**TG 18:3_36:4**

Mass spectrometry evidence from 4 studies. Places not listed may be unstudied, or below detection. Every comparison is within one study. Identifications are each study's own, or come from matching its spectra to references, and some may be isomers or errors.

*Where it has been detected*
  blood serum (Homo sapiens) | 1 study
  blood plasma (Homo sapiens) | 1 study
  EO771 cells (Mus musculus) | 1 study

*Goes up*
  EDTA blood plasma of adults | 6 months after COVID-19 hospitalization vs healthy controls | 1.7-fold (n=28)

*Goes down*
  upper jaw bone around the first molar extraction site of 10-week-old mice | lymphatic endothelial cell ablation (Lyve1-DTA) vs Lyve1-tdTomato control, both after tooth extraction | 4.5-fold (n=6)